**3-Methyladenine**

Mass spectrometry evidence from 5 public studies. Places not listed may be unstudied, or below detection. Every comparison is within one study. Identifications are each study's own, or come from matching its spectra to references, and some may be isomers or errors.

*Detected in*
• feces (Gallus gallus) — 1 study
• feces (Homo sapiens) — 1 study
• blood plasma (Mus musculus) — 1 study
• feces (Mus musculus) — 1 study
• urine (Rattus norvegicus) — 1 study